**Glucoerucin**

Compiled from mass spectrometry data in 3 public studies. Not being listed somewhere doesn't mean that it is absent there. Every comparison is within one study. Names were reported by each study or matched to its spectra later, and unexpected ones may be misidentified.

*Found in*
root (Arabidopsis thaliana)  1 study
seedling (Arabidopsis thaliana)  1 study
root (Brassica rapa)  1 study

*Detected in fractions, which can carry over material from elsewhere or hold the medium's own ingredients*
root exudates (Brassica rapa)  1 study

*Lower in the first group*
rsl2 rsl4 double mutant vs wild type Col-0, in roots of soil-grown Arabidopsis thaliana plants: 1.9x (n=3)
arr1,10,12 triple mutant vs wild type, both 200 mM NaCl for 24 h, in whole 11-day-old Arabidopsis thaliana seedlings grown on agar plates: 1.8x (n=3)